4-Hydroxyphenylacetic acid

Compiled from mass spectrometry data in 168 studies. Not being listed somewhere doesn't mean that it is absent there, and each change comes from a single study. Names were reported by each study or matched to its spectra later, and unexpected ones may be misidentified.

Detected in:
  feces (Mus musculus)	21 studies
  feces (Homo sapiens)	20 studies
  blood plasma (Homo sapiens)	15 studies
  blood serum (Homo sapiens)	14 studies
  blood serum (Mus musculus)	14 studies
  urine (Homo sapiens)	9 studies
  liver (Mus musculus)	7 studies
  colon contents (Mus musculus)	6 studies
  cecal contents (Mus musculus)	6 studies
  blood plasma (Mus musculus)	4 studies
  rumen fluid (Bos taurus)	3 studies
  cecal contents (Gallus gallus)	3 studies
  saliva (Homo sapiens)	3 studies
  blood serum (Gallus gallus)	2 studies
  sputum (Homo sapiens)	2 studies
  colon (Mus musculus)	2 studies
  cecal contents (Rattus norvegicus)	2 studies
  liver (Rattus norvegicus)	2 studies
  blood serum (Rattus norvegicus)	2 studies
  feces (Rattus norvegicus)	2 studies
  blood plasma (Rattus norvegicus)	2 studies
  hindgut (Apis mellifera)	1 study
  whole larva (Bombyx mori)	1 study
  rumen fluid (Bos grunniens)	1 study
  feces (Bos taurus)	1 study
  rumen fluid (Capra hircus)	1 study
  blood serum (Capra hircus)	1 study
  feces (Felis catus)	1 study
  feces (Gallus gallus)	1 study
  subcutaneous adipose tissue (Gallus gallus domesticus)	1 study
  tempeh (Glycine max with Rhizopus sp.)	1 study
  colostrum (Homo sapiens)	1 study
  dried blood spot (Homo sapiens)	1 study
  nasal mucus (Homo sapiens)	1 study
  feces (Mus musculus with Chlamydia muridarum)	1 study
  hepatocellular carcinoma (Mus musculus)	1 study
  feces (Mus musculus with Rhizopus microsporus)	1 study
  intestinal contents (Mus musculus)	1 study
  colonic contents (Mus musculus)	1 study
  gut contents (Mus musculus)	1 study
  kidney (Mus musculus)	1 study
  fetal serum (Mus musculus)	1 study
  urine (Mus musculus)	1 study
  longissimus dorsi muscle (Oryctolagus cuniculus)	1 study
  rumen fluid (Ovis aries)	1 study
  colonic contents (Ovis aries)	1 study
  rumen contents (Ovis aries)	1 study
  feces (Panthera tigris altaica)	1 study
  hepatopancreas (Penaeus vannamei)	1 study
  kidney (Rattus norvegicus)	1 study
  intestinal contents (Rattus norvegicus)	1 study
  cultured cells (Saccharomyces cerevisiae)	1 study
  intestinal contents (Siniperca chuatsi)	1 study
  cultured cells (Staphylococcus aureus)	1 study
  blood serum (Sus scrofa)	1 study
  rhizosphere soil (microbial community with Zea mays)	1 study

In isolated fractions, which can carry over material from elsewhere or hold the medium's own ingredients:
  cultured cells, culture medium (Bacillus sp. HC-1)	1 study
  cultured cells, culture medium (Enterococcus faecium)	1 study
  cultured cells, culture medium (Gordonia sp. HAEJ-1)	1 study
  urine, extracellular vesicles (Homo sapiens)	1 study
  cultured cells, culture medium (Lacticaseibacillus rhamnosus)	1 study
  cultured cells, culture medium (Leucobacter sp. HA-1 with Bacillus sp. HC-1)	1 study
  cultured cells, culture medium (Limosilactobacillus fermentum)	1 study
  cultured cells, culture medium (Morganella morganii)	1 study
  cultured cells, culture medium (Providencia stuartii)	1 study
  cultured cells, culture medium (Rhizopus microsporus)	1 study

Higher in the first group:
  adenine-induced chronic kidney disease (0.2% adenine diet, 6 weeks) vs normal diet [blood plasma of adult female C57BL/6 mice]: 2.3× (n=6)
  COVID-19 convalescents with antibodies vs healthy [human blood plasma]: 2.1× (n=17)
  surgically induced knee osteoarthritis vs normal control [blood plasma of female Sprague Dawley rats]: 2.1× (n=6)
  carbapenem-susceptible K. pneumoniae sepsis vs culture-negative sepsis [serum of adult sepsis patients]: 2.4× (n=15)
  cecal transfer from exercise-trained vs sedentary donors, both with hindlimb immobilization [blood serum of adult female C57BL/6J mice]: 2.2× (n=9)
  oxymatrine 160 mg/kg (8 weeks) vs untreated, both on high-fat diet [serum of Sprague-Dawley rats]: 2.3× (n=6)
  critical vs asymptomatic COVID-19 [serum of adult COVID-19 patients without major comorbidities]: 3.7× (n=5)
  fatal vs asymptomatic COVID-19 [serum of adult COVID-19 patients without major comorbidities]: 6.2× (n=16)
  Envigo (hyperparasitemia-susceptible) vs Jackson (resistant) vendor mice [cecal content of 7-week-old female C57BL/6 mice]: 2× (n=6)
  12 months vs 6 months, vaginally delivered non-allergic infants [feces of human infants at risk of allergy]: 5.1× (n=39)
  sodium butyrate vs saline for 2 weeks, both after hypoxic-ischemic brain damage [colonic and rectal feces of neonatal Wistar rats]: 2.9× (n=6)
  inflammatory bowel disease vs healthy controls [human feces]: 4.4× (n=43)
  intermittent fasting vs control [liver tissue of mice with MAFLD-associated hepatocellular carcinoma]: 2.6× (n=5)

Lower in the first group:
  COVID-19 convalescents with faded antibodies vs convalescents with antibodies [human blood plasma]: 2.5× (n=17)
  six-pesticide mixture at ADI (90 days) vs untreated [blood serum of female Sprague-Dawley rats]: 1.8× (n=10)
  Leucobacter sp. HA-1 grown vs uninoculated, in medium with Bacillus sp. HC-1 lysate [culture supernatant of 1/10 LB medium supplemented with Bacillus sp. HC-1 cell-lysate supernatant]: 2.6× (n=3)
  Leucobacter sp. HA-1 grown vs uninoculated, in medium with Gordonia sp. HAEJ-1 lysate [culture supernatant of 1/10 LB medium supplemented with Gordonia sp. HAEJ-1 cell-lysate supernatant]: 8.5× (n=3)
  8 weeks after transfer to LBNL (LBNL chow) vs at UNC (UNC chow) [feces of Collaborative Cross mice]: 2.6× (n=48)
  hypoxic-ischemic brain damage vs sham surgery, both given saline [colonic and rectal feces of neonatal Wistar rats]: 3× (n=6)
  antibiotic treatment vs untreated [feces of female C57BL/6J mice]: quantified only in control (n=8)